# Fatty acid methyl ester profile of perennial ryegrass (Lolium perenne) leaves

Leaves were harvested from clonally propagated perennial ryegrass plants of about 700 genotypes, drawn from cultivars, ecotypes, breeding populations and enhanced germplasm, 60 days after transplanting. The leaves were freeze-dried and ground. Their fatty acids were converted to methyl esters and measured by gas chromatography-mass spectrometry with electron ionization, which gives the overall fatty acid make-up of the leaf lipids.

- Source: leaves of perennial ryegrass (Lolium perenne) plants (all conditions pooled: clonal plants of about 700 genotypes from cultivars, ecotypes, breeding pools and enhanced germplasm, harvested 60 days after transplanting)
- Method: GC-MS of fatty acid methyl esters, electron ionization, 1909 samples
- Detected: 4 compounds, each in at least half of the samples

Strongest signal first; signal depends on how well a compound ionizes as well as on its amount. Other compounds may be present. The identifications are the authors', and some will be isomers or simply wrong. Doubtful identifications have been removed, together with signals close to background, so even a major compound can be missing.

| rank | metabolite | seen in |
| --- | --- | --- |
| 1 | Palmitic acid | 1908/1909 |
| 2 | FA 18:3 | 1909/1909 |
| 3 | FA 18:2 | 1909/1909 |
| 4 | Heptadecanoic acid | 1908/1909 |

Palmitic acid and FA 18:3 lead the list. In grass leaves FA 18:3 is mainly alpha-linolenic acid, the chief acyl chain of chloroplast membrane galactolipids. The replicates are clonal copies of each genotype, so they come from far fewer genetically distinct plants.